Small molecules in the jejunum of sham-operated C57BL/6 mice (positive-mode LC-MS)

Male and female C57BL/6 mice underwent a sham abdominal operation. They were then kept for six weeks on an experimental diet, with food available only during the dark phase. Jejunum segments were rinsed, snap-frozen and extracted with cold methanol, then profiled by untargeted reverse-phase LC-MS in positive ion mode.

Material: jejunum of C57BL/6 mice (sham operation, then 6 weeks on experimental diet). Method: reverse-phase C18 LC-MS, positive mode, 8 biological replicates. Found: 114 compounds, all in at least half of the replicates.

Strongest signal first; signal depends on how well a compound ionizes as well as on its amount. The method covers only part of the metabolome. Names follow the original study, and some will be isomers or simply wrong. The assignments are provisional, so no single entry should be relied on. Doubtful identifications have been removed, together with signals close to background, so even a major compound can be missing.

Tyrosine
Phenylalanine
Isoleucine
Methionine
Hypoxanthine
Creatine
Tryptophan
Nicotinamide
Glutamic acid
Choline
Valine
Lysine
Taurocholic acid
Betaine
Carnitine
CAR 2:0
Phosphocholine
Uracil
Inosine
Histidine
Pro-Leu
Spermidine
Threonine
Pantothenic acid
gamma-Glu-Glu
Gly-Leu
Taurodeoxycholic acid
Ergothioneine
N6-Acetyllysine
Leu-Pro
Citrulline
Ala-Ile
Cytosine
LPC 22:6
Thr-Leu
Gly-Tyr
Cystine
LPC 18:3
Bilirubin
Nicotinic acid
Leu-Ala
Glu-Thr
Ornithine
Val-Pro
LPC 18:2
Gly-Pro
N6,N6,N6-Trimethyllysine
Ala-Lys
Indolelactic acid
Cytidine
Ala-Gln
Ascorbic acid
Riboflavin
S-Adenosylmethionine
CAR 14:0
Corticosterone
CAR 3:0
Glutathione
Ala-Ala
Carnosine
CMP
Ala-Tyr
CAR 18:2
Tauroursodeoxycholic acid
Pyridoxine
4-Guanidinobutanoic acid
Methionine sulfoxide
Phe-Phe
Spermine
Kynurenine
Thymine
Tyr-Ala
CAR 16:1
1-Methylhistidine
LPE 20:4
LPC 14:0
Ala-Trp
LPE 18:2
gamma-Glu-Cys
CAR 20:4
Deoxyguanosine
Fructose 6-phosphate
CAR 14:2
CAR 12:1
LPA 18:0
Hypotaurine
LPE 18:1
5'-Methylthioadenosine
Cysteine
Cys-Gly
CAR 20:5
Deoxycytidine
Biliverdin
CAR 18:3
4-Acetamidobutanoic acid
5-Hydroxylysine
Anserine
Sphingosine
LPA 16:0
CAR 20:2
Pentadecanoic acid
LPE 20:1
LPC 20:0
CAR 20:1
5-Hydroxyindoleacetic acid
Lithocholic acid
Phe-Pro
N-Acetyltryptophan
LPE 22:5
N2,N2-Dimethylguanosine
MG 18:1
Deoxyadenosine
Gondoic acid
PC 16:0_16:0

Free amino acids dominate the top of the list, led by tyrosine, phenylalanine and isoleucine, which fits an absorptive intestinal epithelium. Creatine, choline, betaine and carnitine are also prominent, and many acylcarnitines of various chain lengths and dipeptides were detected. Taurine-conjugated bile acids and bilirubin reflect bile passing through this segment.